Metabolites in bovine mammary epithelial cells deprived of essential amino acids

Primary mammary epithelial cells from dairy cows were serum-starved overnight and then kept for 6 h in DMEM-F12 medium lacking all ten essential amino acids. Small polar metabolites and lipids were then surveyed by untargeted hydrophilic-interaction LC-MS/MS in positive and negative ion modes. Intensities are relative ion signals, so compounds cannot be compared directly on an amount basis.

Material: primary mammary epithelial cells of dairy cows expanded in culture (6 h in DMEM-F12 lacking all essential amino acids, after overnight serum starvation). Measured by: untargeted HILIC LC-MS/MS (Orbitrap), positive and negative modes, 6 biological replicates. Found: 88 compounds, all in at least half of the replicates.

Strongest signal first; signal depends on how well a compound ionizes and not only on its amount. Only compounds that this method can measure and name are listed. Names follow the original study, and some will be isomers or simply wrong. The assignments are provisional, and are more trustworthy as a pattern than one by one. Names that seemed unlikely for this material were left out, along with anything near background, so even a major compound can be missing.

rank	compound
1	Stearic acid
2	Palmitic acid
3	Choline
4	Cholesterol sulfate
5	Betaine
6	PC 18:1_18:1
7	Glutamine
8	Arginine
9	Citric acid
10	PC 16:0_18:1
11	PC 18:0_18:1
12	Pyroglutamic acid
13	PC O-16:0/18:1
14	SM 34:1;O2
15	Hypoxanthine
16	PC 14:0_16:0
17	Cer 18:1;O2/16:0
18	Myristic acid
19	Lactic acid
20	Glutamic acid
21	Adenine
22	Pyridoxine
23	PC 34:1
24	Oleic acid
25	PE 36:2
26	PC 16:0_22:6
27	Serine
28	Creatine
29	PI 38:4
30	Glycerophosphocholine
31	PS 18:0_18:1
32	Proline
33	Carnitine
34	Pentadecanoic acid
35	Sphingosine
36	PI 16:0_18:1
37	myo-Inositol
38	Histidine
39	PE 18:0_20:4
40	LPC 16:0
41	Asparagine
42	Glucose
43	Isobutyrylcarnitine
44	5'-Methylthioadenosine
45	ADMA
46	Capric acid
47	CAR 2:0
48	LPC 18:1
49	PE 38:5
50	PC 18:0_22:6
51	Aspartic acid
52	N6,N6,N6-Trimethyllysine
53	LPC 18:0
54	PC 32:1
55	Ala-Pro
56	Nicotinic acid
57	SM 18:1;O2/18:0
58	LPC O-16:0
59	Taurine
60	Inosine
61	PE P-18:0/22:6
62	SM 42:3;O2
63	Alanine
64	PE P-18:0/18:1
65	Threonine
66	beta-Alanine
67	Malic acid
68	Xanthine
69	SM 40:2;O2
70	PS 18:0_20:4
71	2-Aminobutyric acid
72	Isoleucine
73	Uridine
74	Glycerophosphoethanolamine
75	Adenosine
76	Ornithine
77	CAR 3:0
78	Cytidine
79	Arachidonic acid
80	LPC 14:0
81	SM 32:1;O2
82	CAR 14:0
83	LPI 18:0
84	Docosahexaenoic acid
85	Arg-Gly
86	CAR 16:0
87	UDP-N-acetylglucosamine
88	Pseudouridine

Free fatty acids, choline, betaine and phosphatidylcholines give the strongest signals, alongside glutamine and citric acid. Some essential amino acids, including arginine, histidine and threonine, are still detected after 6 h without them in the medium, probably from intracellular pools and protein turnover. Palmitic and stearic acids are also common background signals in LC-MS, so their high rank may partly reflect this. The six replicates are culture wells from the same cell preparation, not separate cows.